**Tear lipids in negative ion mode: inflammatory dry eye disease versus healthy eyes**

Tear fluid was collected on Schirmer strips from patients with inflammatory dry eye disease and from matched healthy people, and lipids were profiled by reversed-phase LC-MS/MS in negative ion mode. Dry eye disease is a chronic ocular surface disorder in which tear film instability, hyperosmolarity and inflammation damage the corneal and conjunctival epithelium.

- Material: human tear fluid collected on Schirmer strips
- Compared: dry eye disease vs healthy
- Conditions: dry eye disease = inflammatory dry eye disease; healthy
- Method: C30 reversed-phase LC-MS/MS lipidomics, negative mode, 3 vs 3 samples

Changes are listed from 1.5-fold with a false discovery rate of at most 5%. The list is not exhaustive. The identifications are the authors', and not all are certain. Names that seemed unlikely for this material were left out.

Of 44 compounds compared, 11 were higher and 7 lower in “dry eye disease” than in “healthy”.

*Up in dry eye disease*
name,factor
PA 18:0_18:1,3.1x
PI 16:0_20:4,2.9x
PI 18:0_20:3,2.7x
PS 16:0_18:1,2.6x
FA 22:6,2.3x
PE 18:1_20:4,2.1x
PI 18:0_20:4,2.1x
SM 40:2;O2,2x
Cer 18:1;O2/16:0,1.9x
PI 18:1_20:4,1.8x
PI 18:0_18:1,1.7x

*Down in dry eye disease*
name,factor
FA 16:1,5.6x
FA 26:1,2.3x
Myristic acid,2.3x
FA 24:1,2.1x
Lignoceric acid,1.8x
Palmitic acid,1.7x
PE 18:1_18:2,1.6x

Several phosphatidylinositols, many carrying arachidonoyl or other polyunsaturated chains, are higher in the patients' tears, along with phosphatidic acid, phosphatidylserine, a sphingomyelin and a ceramide. Several free fatty acids, including palmitoleic, myristic and very-long-chain species, are lower. Patients with dry eye often use lubricating or anti-inflammatory eye drops, which may add to differences between the groups.